Metabolite profile of fresh-cut iceberg lettuce (Lactuca sativa) midribs from fast- and slow-browning cultivars, at cutting and after 5 days of cold storage

Leaf midribs from two iceberg lettuce cultivars that differ in how quickly cut surfaces brown were cut into pieces and sampled either just after cutting or after 5 days of storage at 7 °C. Browning of cut lettuce follows wound-induced synthesis of phenylpropanoids such as caffeoyl esters, which polyphenol oxidase then oxidizes to brown pigments. Lettuce also makes bitter sesquiterpene lactones such as lactucin and lactucopicrin, found mainly in its latex. Compounds were measured by untargeted reversed-phase LC-MS in negative mode and named tentatively from exact mass and isotope pattern.

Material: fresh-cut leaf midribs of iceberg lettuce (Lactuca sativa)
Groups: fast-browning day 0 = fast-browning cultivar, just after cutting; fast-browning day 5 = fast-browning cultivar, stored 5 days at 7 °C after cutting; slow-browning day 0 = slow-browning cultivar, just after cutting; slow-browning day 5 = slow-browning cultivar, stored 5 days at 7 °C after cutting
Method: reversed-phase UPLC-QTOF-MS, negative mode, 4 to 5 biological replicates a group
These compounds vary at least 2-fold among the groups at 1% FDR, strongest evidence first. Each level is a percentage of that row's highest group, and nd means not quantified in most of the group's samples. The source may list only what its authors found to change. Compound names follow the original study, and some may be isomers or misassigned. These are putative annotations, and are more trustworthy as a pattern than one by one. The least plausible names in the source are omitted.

Lactucopicrin 15-oxalate: fast-browning day 0 = 100, fast-browning day 5 = 6, slow-browning day 0 = 96, slow-browning day 5 = 8; Dicaffeoylquinic acid: fast-browning day 0 = 4, fast-browning day 5 = 64, slow-browning day 0 = 5, slow-browning day 5 = 100; Lactucopicrin: fast-browning day 0 = 93, fast-browning day 5 = 10, slow-browning day 0 = 100, slow-browning day 5 = 18; Tyrosine: fast-browning day 0 = 100, fast-browning day 5 = 32, slow-browning day 0 = 43, slow-browning day 5 = 8; Chicoric acid: fast-browning day 0 = 15, fast-browning day 5 = 72, slow-browning day 0 = 9, slow-browning day 5 = 100; 9-Hydroperoxy-12,13-epoxy-10-octadecenoic acid: fast-browning day 0 = 100, fast-browning day 5 = 21, slow-browning day 0 = 64, slow-browning day 5 = 32; Phenylalanine: fast-browning day 0 = 100, fast-browning day 5 = 29, slow-browning day 0 = 60, slow-browning day 5 = 23; 9S,10S,11R-Trihydroxy-12Z-octadecenoic acid: fast-browning day 0 = 100, fast-browning day 5 = 27, slow-browning day 0 = 71, slow-browning day 5 = 45; Tryptophan: fast-browning day 0 = 100, fast-browning day 5 = 31, slow-browning day 0 = 61, slow-browning day 5 = 29; 11beta,13-Dihydrolactucopicrin: fast-browning day 0 = 100, fast-browning day 5 = 40, slow-browning day 0 = 96, slow-browning day 5 = 44.

Dicaffeoylquinic acid and chicoric acid reach their highest levels in stored midribs of both cultivars and are low at cutting. Lactucopicrin, its 15-oxalate, the aromatic amino acids and oxidized octadecenoic acids are all highest at cutting and lower after storage. Names are tentative assignments from accurate mass and may cover isomers.